# Intracellular metabolites of Prochlorococcus MIT9301 at higher versus lower light

The high-light-adapted Prochlorococcus strain MIT9301 was grown in axenic, nutrient-replete seawater medium at either 50 or 10 µmol photons/m2/s. Cells were collected in exponential growth, and a targeted panel of metabolites was quantified per cell by LC-MS/MS in positive ion mode. S-adenosylmethionine is the main methyl donor for DNA and other methylation reactions and is converted to S-adenosylhomocysteine when it gives up its methyl group.

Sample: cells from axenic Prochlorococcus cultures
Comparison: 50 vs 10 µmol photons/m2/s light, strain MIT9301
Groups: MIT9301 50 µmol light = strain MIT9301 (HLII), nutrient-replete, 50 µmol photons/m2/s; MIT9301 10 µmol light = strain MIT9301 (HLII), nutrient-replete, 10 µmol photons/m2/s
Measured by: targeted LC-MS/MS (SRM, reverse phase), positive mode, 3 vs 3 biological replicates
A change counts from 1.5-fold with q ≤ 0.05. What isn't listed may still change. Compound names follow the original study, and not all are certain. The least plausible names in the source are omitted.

Of 13 compounds tested, 2 were higher and none lower in “MIT9301 50 µmol light” than in “MIT9301 10 µmol light”.

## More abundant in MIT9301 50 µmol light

| molecule | factor | replicates agreeing |
| --- | --- | --- |
| S-Adenosylmethionine | 4.7× | 3/3 |

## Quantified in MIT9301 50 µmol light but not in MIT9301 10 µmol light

| metabolite | replicates detected |
| --- | --- |
| UMP | 3/3 |

S-adenosylmethionine is markedly higher per cell at the brighter light. Uridine monophosphate was detected only at the higher light. Cultures at the two light levels also grow at different rates, so growth rate may contribute to these differences.